Title: Negative-mode membrane lipids of Sulfitobacter sp. CB-D in acetate medium at subculture

Sulfitobacter sp. CB-D is a marine Roseobacter-clade bacterium that carries a temperate prophage and releases no detectable phage particles under ordinary growth. Cells pre-adapted to a defined marine medium with acetate as the sole organic carbon source were sampled immediately after subculture into fresh medium. Lipids were extracted from pelleted cells and measured by HILIC LC-MS in negative ion mode, which detects anionic phospholipids such as phosphatidylglycerol (PG) and phosphatidic acid (PA).

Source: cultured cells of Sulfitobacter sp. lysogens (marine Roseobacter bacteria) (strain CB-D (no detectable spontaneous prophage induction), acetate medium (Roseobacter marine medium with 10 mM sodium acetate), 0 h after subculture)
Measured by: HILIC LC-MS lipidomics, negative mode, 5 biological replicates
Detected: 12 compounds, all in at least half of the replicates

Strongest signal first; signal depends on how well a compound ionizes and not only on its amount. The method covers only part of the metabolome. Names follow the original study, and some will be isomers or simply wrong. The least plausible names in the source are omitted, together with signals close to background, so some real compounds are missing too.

PG 36:2; PG 34:1; PG 34:2; PA 36:2; PA 34:1; PG 35:1; PG 36:3; PA 34:2; PG 37:2; PG 35:2; PG 33:1; PG 32:1.

Phosphatidylglycerol species dominate the list, led by PG 36:2 and PG 34:1, with PA 36:2 and PA 34:1 as the most prominent phosphatidic acids. The even-chain species with 34 or 36 carbons and one or two double bonds fit the C16:0 and C18:1 acyl chains typical of Alphaproteobacteria.